**Free fatty acids in epidermis of newborn Fatp4 mutant versus heterozygous mice**

FATP4 (SLC27A4) esterifies very long and ultralong fatty acids to CoA so that they can be built into barrier lipids such as ceramides. Mice homozygous for the wrfr mutation in Fatp4 die shortly after birth from a defective skin barrier. Free epidermal lipids from mutant and heterozygous newborns were fractionated, and the fatty acid fractions were measured by direct-infusion mass spectrometry with internal standards, normalized to dry weight.

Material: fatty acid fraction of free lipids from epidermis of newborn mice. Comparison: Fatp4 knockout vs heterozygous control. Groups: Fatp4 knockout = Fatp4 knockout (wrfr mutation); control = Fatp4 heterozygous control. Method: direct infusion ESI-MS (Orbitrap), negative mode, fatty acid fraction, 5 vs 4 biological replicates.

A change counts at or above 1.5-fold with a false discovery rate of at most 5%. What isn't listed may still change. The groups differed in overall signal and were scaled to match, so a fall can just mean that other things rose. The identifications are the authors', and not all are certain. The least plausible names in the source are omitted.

Of 47 compounds compared, 17 were higher and 11 lower in “Fatp4 knockout” than in “control”.

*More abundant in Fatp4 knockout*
FA 30:1 | 13×
FA 28:1 | 12×
FA 32:1 | 11×
FA 32:2 | 11×
FA 34:2 | 10×
FA 24:0;O | 6.8×
FA 26:1 | 6.8×
FA 24:1;O | 6.6×
FA 34:1 | 6.2×
Arachidic acid | 4.2×
FA 22:1 | 3.8×
FA 24:1 | 3.7×
FAHFA 18:2/32:1;O or FAHFA 18:3/32:0;O | 2.2×
Behenic acid | 2×
FAHFA 18:2/34:2;O | 1.9×
Tricosanoic acid | 1.9×
Lignoceric acid | 1.6×

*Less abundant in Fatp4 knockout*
FA 32:0;O | 8.7×
FAHFA 18:2/32:0;O | 6.2×
FA 30:0;O | 5×
FAHFA 18:2/34:0;O | 4.8×
FAHFA 18:2/30:0;O | 4.2×
FA 34:0;O | 3.4×
Pentadecanoic acid | 2.9×
FAHFA 18:2/36:1;O | 2.3×
Heptadecanoic acid | 2×
alpha-hydroxy 18:1-AHFA | 1.7×
FA 28:0 | 1.6×

Mutant epidermis carries more monounsaturated and diunsaturated very long fatty acids (FA 26:1 to FA 34:2), more arachidic and behenic acid, and more FA 24:0;O and FA 24:1;O. It carries less of the saturated long hydroxy fatty acids FA 30:0;O, FA 32:0;O and FA 34:0;O and of their linoleate esters. This fits fatty acids accumulating unused when they cannot be activated to CoA, together with reduced formation of saturated ultralong ω-hydroxy chains.